**Metabolites detected in human cerebral artery thrombi by HILIC LC-MS**

Clots blocking large brain arteries were pulled out by mechanical thrombectomy from patients with acute ischemic stroke, rinsed, frozen and homogenized before small molecules were extracted with methanol. Some patients had received intravenous alteplase, a recombinant tissue plasminogen activator that triggers the breakdown of fibrin, before the procedure. Hydrophilic interaction chromatography favours polar compounds such as amino acids, nucleotides and small organic acids.

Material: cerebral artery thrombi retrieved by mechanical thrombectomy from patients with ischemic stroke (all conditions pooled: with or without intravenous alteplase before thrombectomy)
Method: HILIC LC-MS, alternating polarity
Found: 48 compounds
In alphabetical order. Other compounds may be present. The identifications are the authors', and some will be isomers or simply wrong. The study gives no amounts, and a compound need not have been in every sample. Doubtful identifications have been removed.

1-Methylhistidine
2-Methylbutyrylglycine
Adenine
Alanine
AMP
Arginine
Asparagine
Aspartic acid
Betaine
Carnitine
Carnosine
Citrulline
Creatine
Glucose 6-phosphate
Glutamic acid
Glutamine
Gly-Pro
Glycerophosphocholine
GMP
Hippuric acid
Histidine
Hydroxyoctanoic acid
Hypoxanthine
IMP
Leu-Ala
Leucine
Lysine
Methionine
N6,N6,N6-Trimethyllysine
Ornithine
Phenylalanine
Proline
Putrescine
Pyruvic acid
Sebacic acid
Serine
Sorbitol
Stachydrine
Suberic acid
Taurine
Threonic acid
Threonine
Trigonelline
Tryptophan
Tyrosine
Undecanedioic acid
Uric acid
Urocanic acid

The list is dominated by amino acids, purine nucleotides and their breakdown products (AMP, GMP, IMP, hypoxanthine, uric acid) and urea-cycle intermediates (ornithine, citrulline, arginine). A thrombus traps blood cells and plasma, so several diet-derived compounds, such as trigonelline, stachydrine and hippuric acid, most likely come from circulating blood rather than from clot formation itself.